## 5-Methylcytidine

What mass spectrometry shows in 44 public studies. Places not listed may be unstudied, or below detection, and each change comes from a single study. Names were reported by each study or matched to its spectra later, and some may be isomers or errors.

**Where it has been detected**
  blood serum (Mus musculus): 9 studies
  feces (Homo sapiens): 2 studies
  liver (Mus musculus): 2 studies
  blood plasma (Mus musculus): 2 studies
  blood serum (Rattus norvegicus): 2 studies
  coelomic fluid (Azumapecten farreri): 1 study
  erythroblasts (Homo sapiens): 1 study
  HEK293 cells (Homo sapiens): 1 study
  colostrum (Homo sapiens): 1 study
  colon (Homo sapiens): 1 study
  THLE-2 cells (Homo sapiens): 1 study
  urine (Homo sapiens): 1 study
  Ramos cells (Homo sapiens): 1 study
  patient-derived xenograft tumor (Homo sapiens with Mus musculus): 1 study
  MCF-7 cells (Homo sapiens): 1 study
  MDA-MB-231 cells (Homo sapiens): 1 study
  glioblastoma xenograft (Homo sapiens with Mus musculus): 1 study
  ISE6 cells (Ixodes scapularis): 1 study
  ISE6 cells (Ixodes scapularis with Anaplasma phagocytophilum): 1 study
  ISE6 cells (Ixodes scapularis with Borrelia burgdorferi): 1 study
  ISE6 cells (Ixodes scapularis with Rickettsia buchneri): 1 study
  anterior insular cortex (Macaca fascicularis): 1 study
  parietal cortex (Macaca fascicularis): 1 study
  primary visual cortex (Macaca fascicularis): 1 study
  seed (Medicago truncatula): 1 study
  lung (Mus musculus): 1 study
  testis (Mus musculus): 1 study
  hepatocellular carcinoma (Mus musculus): 1 study
  colon (Mus musculus): 1 study
  MSIE cells (Mus musculus): 1 study
  skeletal muscle (Mus musculus): 1 study
  embryonic stem cells (Mus musculus): 1 study
  prostate (Mus musculus): 1 study
  placenta (Mus musculus): 1 study
  fetal serum (Mus musculus): 1 study
  cerebral cortex (Mus musculus): 1 study
  quadriceps muscle (Mus musculus): 1 study
  embryonic fibroblasts (Mus musculus): 1 study
  striatum (Mus musculus): 1 study
  heart (Mus musculus): 1 study
  brain (Mus musculus): 1 study
  grain (Oryza sativa): 1 study
  cecal content (Rattus norvegicus): 1 study
  urine (Rattus norvegicus): 1 study
  cultured cells (Saccharomyces cerevisiae): 1 study
  blood serum (Sus scrofa): 1 study
  heart (Sus scrofa): 1 study

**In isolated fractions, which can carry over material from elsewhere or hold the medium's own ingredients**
  MSIE cells, culture medium (Mus musculus): 1 study

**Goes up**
  dorsolateral prostate lobes of 24-week-old FVB mice | Hi-MYC vs wild type, both on control diet | 2.7-fold (n=6)

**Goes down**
  immortalized mouse small intestinal epithelial (MSIE) cells | 2 mM butyrate (2 days) vs untreated | 2.5-fold (n=4)
  culture medium (<3 kDa fraction) of immortalized mouse small intestinal epithelial (MSIE) cells | 2 mM butyrate (2 days) vs untreated | 1.9-fold (n=4)
  urine of Sprague-Dawley rats | cigarette smoke exposure vs none, 2 weeks | 8.7-fold (n=10)